== Metabolites detected in rumen fluid of Holstein dairy cows by positive-mode LC-MS ==

Rumen fluid was sampled by oral stomach tube from third-parity Holstein cows 21 days after calving, about two hours after morning feeding. The cows had received either 0 or 40 g per day of lentinan, a shiitake-derived beta-glucan, from three weeks before calving, and samples from both diets are pooled here. Metabolites were profiled by untargeted reverse-phase liquid chromatography–mass spectrometry in positive-ion mode and named by database matching.

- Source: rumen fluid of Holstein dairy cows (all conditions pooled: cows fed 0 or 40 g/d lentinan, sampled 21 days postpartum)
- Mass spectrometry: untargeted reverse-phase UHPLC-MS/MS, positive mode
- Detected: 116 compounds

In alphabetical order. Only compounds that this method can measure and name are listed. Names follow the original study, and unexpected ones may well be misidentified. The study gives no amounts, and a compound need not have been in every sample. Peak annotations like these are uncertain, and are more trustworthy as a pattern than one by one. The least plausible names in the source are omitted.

- (9E,11E)-Octadecadienoic acid
- 1-Methylguanine
- 1-Methylhistidine
- 12,13-DiHOME
- 13-OxoODE
- 4-Acetamidobutanoic acid
- 4-Guanidinobutanoic acid
- 5-Aminovaleric acid betaine
- 7-Methylguanine
- Ala-Ile
- Ala-Leu
- Ala-Pro
- Anthranilic acid
- Asp-Ile
- Asp-Leu
- Asp-Val
- Cadaverine
- CAR 12:0
- Citrulline
- Cyclo(Leu-Pro)
- Cytosine
- Daidzein
- Deoxyadenosine
- Deoxycholic acid
- Deoxyguanosine
- DG 18:1_18:2
- DG 18:1_18:3
- Enterolactone
- FA 18:2
- GABA
- Glu-Ala
- Glu-Ile
- Glu-Leu
- Glu-Tyr
- Glu-Val
- Glutamic acid
- Gly-Ile
- Gly-Leu
- Gly-Phe
- Gly-Pro
- Gly-Val
- Guanine
- Guanosine
- Homovanillic acid
- Hypoxanthine
- Ile-Glu
- Ile-Gly
- Ile-Ile
- Ile-Leu
- Indole-3-acetic acid
- Indole-3-carboxaldehyde
- Indole-3-carboxylic acid
- Indole-3-propionic acid
- Isovalerylglycine
- Leu-Glu
- Leu-Leu
- Leu-Pro
- Leu-Ser
- Leucine
- LPC 14:0
- LPC 15:0
- LPC 16:0
- LPC 18:0
- LPC 18:2
- LPC 18:3
- LPE 14:0
- LPE 15:0
- LPE 16:0
- LPE 16:1
- LPE 17:0
- LPE 18:0
- LPE 18:1
- LPE 18:2
- Lumichrome
- Lys-Pro
- Methionine
- Methionine sulfoxide
- MG 16:0
- N-Acetylcadaverine
- N-Acetylleucine
- N-Acetylmuramic acid
- N2-Acetylornithine
- N6-Acetyllysine
- Nicotinic acid
- Palmitoylethanolamide
- PC 34:2
- PE 34:2
- Phe-Pro
- Phenethylamine
- Phenylalanine
- Phytosphingosine
- Pipecolic acid
- Pro-Asp
- Pro-Gln
- Pro-Glu
- Pro-Hyp
- Proline
- Putrescine
- Pyroglutamic acid
- Riboflavin
- Ser-Val
- SPB 18:0;O2
- Stachydrine
- Thr-Pro
- Threonine
- Thymidine
- Thymine
- Tryptamine
- Tryptophan
- Tyr-Pro
- Tyrosine
- Uracil
- Urocanic acid
- Val-Leu
- Val-Pro
- Valine

Short dipeptides make up a large part of the list, consistent with microbial breakdown of dietary protein. The amines cadaverine, putrescine, tryptamine and phenethylamine, together with several indole derivatives, are typical products of bacterial amino-acid metabolism. Annotations are putative, and isomeric dipeptides containing leucine or isoleucine cannot be told apart reliably by mass alone.